## Serum metabolites in castration-resistant versus hormone-sensitive prostate cancer in men (positive- and negative-mode LC-MS)

Serum from men with castration-resistant prostate cancer was compared with serum from men with hormone-sensitive disease by untargeted reversed-phase liquid chromatography–mass spectrometry in positive and negative ion mode. Castration-resistant disease progresses despite androgen deprivation therapy, so these patients are typically further along in treatment than those whose cancer still responds to hormone suppression.

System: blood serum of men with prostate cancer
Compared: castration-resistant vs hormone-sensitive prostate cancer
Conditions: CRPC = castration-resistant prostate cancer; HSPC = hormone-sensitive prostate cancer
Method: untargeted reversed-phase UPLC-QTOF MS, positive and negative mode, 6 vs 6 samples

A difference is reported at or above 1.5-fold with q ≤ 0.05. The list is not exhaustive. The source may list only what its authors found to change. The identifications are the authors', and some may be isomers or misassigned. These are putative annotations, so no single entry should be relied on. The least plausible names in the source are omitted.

Of 5 compounds tested, none was higher and 5 lower in “CRPC” than in “HSPC”.

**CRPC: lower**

| Name | Fold | Consistent replicates | q |
| --- | --- | --- | --- |
| LPC 22:5 | 2.4x | 6/6 | 0.02 |
| LPC 20:3 | 2x | 6/6 | 0.02 |
| LPC O-16:1 | 1.8x | 6/6 | 0.02 |
| LPC 18:1 | 1.6x | 6/6 | 0.01 |
| Indole-3-carboxaldehyde | 1.6x | 6/6 | 5e-05 |

Most of the decreased compounds are lysophosphatidylcholines carrying unsaturated or ether-linked chains. These lipids are abundant in blood and come mainly from plasma phosphatidylcholine. Differences in disease burden, treatment and overall health between the two patient groups may contribute.